Fusobacterium mortiferum spent culture broth versus uninoculated brain heart infusion broth (negative ion mode)

Fusobacterium mortiferum is an obligately anaerobic gram-negative gut bacterium. Here it was grown anaerobically for a week in brain heart infusion broth, and the culture medium was compared with uninoculated broth by untargeted LC-MS. Compounds that rise are released or produced by the bacterium, and those that fall are taken up or broken down from the broth. The study linked this species to colorectal adenomas in obese people.

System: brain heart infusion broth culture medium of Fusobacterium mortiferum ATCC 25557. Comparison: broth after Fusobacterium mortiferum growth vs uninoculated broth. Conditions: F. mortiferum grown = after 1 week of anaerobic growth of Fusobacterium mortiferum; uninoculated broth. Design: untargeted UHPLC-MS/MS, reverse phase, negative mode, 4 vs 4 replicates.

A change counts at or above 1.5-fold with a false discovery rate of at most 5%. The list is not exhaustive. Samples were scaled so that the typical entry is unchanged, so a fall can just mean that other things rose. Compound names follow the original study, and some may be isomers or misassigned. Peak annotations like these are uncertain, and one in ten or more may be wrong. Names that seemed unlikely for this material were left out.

Of 69 compounds compared, 11 were higher and 17 lower in “F. mortiferum grown” than in “uninoculated broth”.

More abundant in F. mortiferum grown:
metabolite	factor	same direction in	q
Hydrocinnamic acid	180-fold	4/4	2e-08
2-Hydroxyglutaric acid	44-fold	4/4	0.0002
Indolelactic acid	40-fold	4/4	0.0009
ADP-ribose	31-fold	4/4	7e-07
Phenyllactic acid	19-fold	4/4	0.0001
Malic acid	5.5-fold	4/4	0.0007
3-Hydroxybutyric acid	4.1-fold	4/4	0.0003
Cys-Gly	3.7-fold	4/4	4e-05
dAMP	2.5-fold	4/4	0.002
N-Acetylaspartic acid	1.8-fold	4/4	0.0007
Ribose	1.6-fold	4/4	0.02

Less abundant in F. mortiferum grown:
metabolite	factor	same direction in	q
2-Oxo-4-methylthiobutanoic acid	20-fold	4/4	1e-05
LPE 18:1	14-fold	4/4	0.0009
LPC 18:2	11-fold	4/4	1e-05
4-Hydroxyphenylpyruvic acid	11-fold	4/4	3e-05
LPE 20:4	9.6-fold	4/4	0.01
LPE 18:2	8.1-fold	4/4	0.02
GMP	4.3-fold	4/4	0.0002
Xanthosine	4-fold	4/4	0.0007
Phe-Phe	3.7-fold	4/4	0.0008
LPC 18:1	3.5-fold	4/4	0.002
5-Methyluridine	2.8-fold	4/4	0.002
gamma-Glu-Leu	2.4-fold	4/4	0.002
Pro-Leu	2.4-fold	4/4	0.001
Ala-Ile	2.3-fold	4/4	0.03
Thr-Leu	2.1-fold	4/4	0.009
Ornithine	2-fold	4/4	0.004
AMP	1.6-fold	4/4	0.03

Hydrocinnamic (3-phenylpropanoic), phenyllactic and indolelactic acids rise strongly, all reduced products of aromatic amino acids typical of anaerobic amino acid fermentation. The keto acids 4-hydroxyphenylpyruvic and 2-oxo-4-methylthiobutanoic acid fall, as do lysophospholipids and most small dipeptides (Cys-Gly rises), consistent with their use from the broth. These are levels in the medium, not inside the cells.